Metabolites in spent medium of uninduced mouse mammary epithelial organoids

Organoids were grown from primary mammary epithelial cells of TetO-cMYC/TetO-Neu/MMTV-rtTA mice in a Matrigel–collagen matrix. They were never given doxycycline, so the MYC and Neu oncogenes stayed off. Medium was changed daily, and a small volume of spent serum-free mammary epithelial medium was snap-frozen before harvest and analysed by targeted GC-MS.

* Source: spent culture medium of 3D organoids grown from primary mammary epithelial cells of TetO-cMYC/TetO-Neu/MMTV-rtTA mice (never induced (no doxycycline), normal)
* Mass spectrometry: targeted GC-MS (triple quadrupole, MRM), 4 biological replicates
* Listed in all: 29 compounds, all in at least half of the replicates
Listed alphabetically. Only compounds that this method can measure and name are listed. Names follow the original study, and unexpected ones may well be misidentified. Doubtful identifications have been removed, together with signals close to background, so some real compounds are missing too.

* Alanine
* Asparagine
* Aspartic acid
* Cysteine
* Fumaric acid
* Glucose
* Glutamic acid
* Glutamine
* Glycerol
* Glycine
* Histidine
* Isoleucine
* Lactic acid
* Leucine
* Lysine
* Methionine
* myo-Inositol
* Ornithine
* Phenylalanine
* Proline
* Putrescine
* Pyruvic acid
* Serine
* Succinic acid
* Threonine
* Tryptophan
* Tyrosine
* Urea
* Valine

Most of these compounds, such as glucose and the amino acids, are also ingredients of the basal medium, so their levels reflect the medium as well as uptake and release by the cells. Lactic acid, urea and ornithine are typical products released by cells.